**Caffeine**

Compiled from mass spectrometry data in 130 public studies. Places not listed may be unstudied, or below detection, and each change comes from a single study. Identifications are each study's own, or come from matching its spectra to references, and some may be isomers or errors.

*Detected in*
* blood serum (Homo sapiens); 38 studies
* blood plasma (Homo sapiens); 34 studies
* feces (Homo sapiens); 20 studies
* blood (Homo sapiens); 8 studies
* urine (Homo sapiens); 8 studies
* saliva (Homo sapiens); 5 studies
* breast milk (Homo sapiens); 3 studies
* red blood cells (Homo sapiens); 3 studies
* leaf (Camellia sinensis); 2 studies
* tea infusion (Camellia sinensis); 1 study
* liver (Homo sapiens); 1 study
* carotid atherosclerotic plaque (Homo sapiens); 1 study
* colostrum (Homo sapiens); 1 study
* dried blood spot (Homo sapiens); 1 study
* cerebrospinal fluid (Homo sapiens); 1 study
* seminal plasma (Homo sapiens); 1 study
* platelets (Homo sapiens); 1 study
* kidney (Homo sapiens); 1 study
* vitreous humor (Homo sapiens); 1 study
* sputum (Homo sapiens); 1 study
* sweat (Homo sapiens); 1 study
* skin (Homo sapiens); 1 study
* meconium (Homo sapiens); 1 study
* blood plasma (Homo sapiens with Trypanosoma brucei); 1 study
* semen (Homo sapiens); 1 study
* pancreatic islets (Homo sapiens); 1 study
* nasal mucus (Homo sapiens); 1 study
* colorectum (Homo sapiens); 1 study

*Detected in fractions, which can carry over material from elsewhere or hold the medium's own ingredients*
* seawater, dissolved metabolites (Gorgonia ventalina); 1 study
* urine, extracellular vesicles (Homo sapiens); 1 study
* red blood cells, erythrocytes (Homo sapiens); 1 study
* seawater, dissolved metabolites (Plexaura homomalla); 1 study
* seawater, dissolved metabolites (Porites astreoides); 1 study
* seawater, dissolved metabolites (Pseudodiploria strigosa); 1 study
* seawater, dissolved metabolites (Ramicrusta textilis); 1 study
* seawater, dissolved metabolites (Siderastrea siderea); 1 study
* coral reef seawater, dissolved fraction (microbial community); 1 study
* seawater, dissolved metabolites (microbial community); 1 study

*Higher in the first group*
* regular coffee drinkers vs non-coffee drinkers, all with knee osteoarthritis, in blood serum of people with knee osteoarthritis: 5.9x (n=39)
* Ramicrusta textilis exudates vs seawater incubated without organisms, in dissolved metabolites solid-phase extracted from 0.2 µm-filtered Caribbean seawater after 8 h incubation in tanks: 4.4x (n=3)

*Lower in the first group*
* transplant recipients at acute GVHD onset vs healthy sibling donors, in human EDTA blood plasma from adults in HLA-identical sibling stem cell transplant pairs: 3.8x (n=26)
* chronic kidney disease vs healthy, in human serum: 1.8x (n=9)
* liver cirrhosis vs healthy, in human blood serum: 7.8x (n=26)
* symptomatic vs asymptomatic carotid stenosis, in human carotid atherosclerotic plaques removed by endarterectomy: 3x (n=30)
* 6 months vs baseline (under 16 weeks), vaginally delivered non-allergic infants, in feces of human infants at risk of allergy: 1.6x (n=39)